LPS 20:4

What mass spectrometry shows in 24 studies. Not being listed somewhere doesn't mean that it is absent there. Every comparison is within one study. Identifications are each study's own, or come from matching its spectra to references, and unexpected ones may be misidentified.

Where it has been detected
liver (Mus musculus)	5 studies
ovary (Capra hircus)	1 study
uterus (Capra hircus)	1 study
myometrium (Homo sapiens)	1 study
heart left ventricle (Homo sapiens)	1 study
A549 cells (Homo sapiens)	1 study
786-O xenograft tumor (Homo sapiens with Mus musculus)	1 study
blood plasma (Homo sapiens)	1 study
hippocampus (Mus musculus)	1 study
bone marrow-derived dendritic cells (Mus musculus)	1 study
colon (Mus musculus)	1 study
feces (Mus musculus)	1 study
medial prefrontal cortex (Mus musculus)	1 study
skin wound (Mus musculus)	1 study
blood serum (Mus musculus)	1 study
subcutaneous adipose tissue (Mus musculus)	1 study
inner ear (Mus musculus)	1 study
brown adipose tissue (Mus musculus)	1 study
bone marrow stromal cells (Mus musculus)	1 study
intestine (Seriola dumerili)	1 study
liver (Sus scrofa)	1 study

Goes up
Newcastle disease virus infection (MOI 3, 24 h) vs mock — human A549 lung carcinoma cells — 1.7× (n=5)
intratracheal LPS (8 h) vs saline — serum of male C57BL/6 mice — 1.8× (n=5)

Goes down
hepatocyte PGC-1α4 overexpression vs Alb-Cre control, females on MASLD diet — liver of female mice fed a high-fat, high-fructose, cholesterol-rich diet — 2.5× (n=10)
hepatocyte PGC-1α4 overexpression vs Alb-Cre control, males on MASLD diet — liver of male mice fed a high-fat, high-fructose, cholesterol-rich diet — 2.2× (n=11)
Malus hupehensis leaf extract (1.68 g/kg, 10 days) vs saline, both with carbon tetrachloride-induced liver injury — liver of male C57BL/6J mice — 2.9× (n=7)